# Met-Met

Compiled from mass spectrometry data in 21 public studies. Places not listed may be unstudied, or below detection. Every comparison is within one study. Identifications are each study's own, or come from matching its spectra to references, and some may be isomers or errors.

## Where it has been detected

feces (Mus musculus)	2 studies
intestinal contents (Acrossocheilus fasciatus)	1 study
salivary gland (Aedes aegypti)	1 study
cultured cells (Alexandrium pacificum)	1 study
intestine (Ctenopharyngodon idella)	1 study
hindgut (Cyprinus carpio)	1 study
hindgut (Cyprinus carpio with Aeromonas hydrophila)	1 study
liver (Eleutheronema tetradactylum)	1 study
cecal contents (Gallus gallus)	1 study
hepatocellular carcinoma (Mus musculus)	1 study
intestinal contents (Mus musculus)	1 study
intestine (Mus musculus)	1 study
cecal content (Mus musculus)	1 study
gut contents (Mus musculus)	1 study
NIH-3T3 cells (Mus musculus)	1 study
colon contents (Mus musculus)	1 study
longissimus dorsi muscle (Oryctolagus cuniculus)	1 study
leaf (Piper sarmentosum)	1 study
flower (Piper sarmentosum)	1 study
stem (Piper sarmentosum)	1 study
feces (Rattus norvegicus)	1 study

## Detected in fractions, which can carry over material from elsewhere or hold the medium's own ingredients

cell suspension culture, soluble fraction (Arabidopsis thaliana)	1 study
cultured cells, culture medium (Enterococcus faecium)	1 study